Metabolites identified in mouse liver by negative-mode reverse-phase LC-MS

Livers came from adult male C57BL/6J mice fed an AIN-76A diet containing ε-polylysine at 0, 300, 600 or 1,200 mg/kg. ε-Polylysine is a cationic homopolymer of L-lysine made by Streptomyces bacteria and is used as an antimicrobial food preservative. Liver extracts were profiled by untargeted reverse-phase liquid chromatography–mass spectrometry in negative ion mode, and the names here are those identified across all diet groups together.

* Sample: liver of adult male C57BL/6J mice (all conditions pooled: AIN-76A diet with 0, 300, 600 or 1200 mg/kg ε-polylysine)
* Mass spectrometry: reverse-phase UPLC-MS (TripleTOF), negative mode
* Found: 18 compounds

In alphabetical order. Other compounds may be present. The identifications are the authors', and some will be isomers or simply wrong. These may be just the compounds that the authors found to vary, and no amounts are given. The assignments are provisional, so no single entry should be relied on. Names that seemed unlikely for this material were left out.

* Leucine or Isoleucine
* LPC 14:0
* LPC 16:1
* LPC 18:0
* LPC 18:2
* LPC 18:3
* LPC 20:2
* LPC 20:3
* LPC 20:4
* LPC 22:4
* LPC 22:5
* LPE 16:1
* LPE 18:0
* LPE 20:3
* LPE 20:4
* LPE 22:5
* LPE 22:6
* Pantothenic acid

Most identifications are lysophospholipids, both lysophosphatidylcholines and lysophosphatidylethanolamines. Many of them carry polyunsaturated chains such as 20:4, 22:5 and 22:6. Non-lipid names include leucine or isoleucine and pantothenic acid (vitamin B5).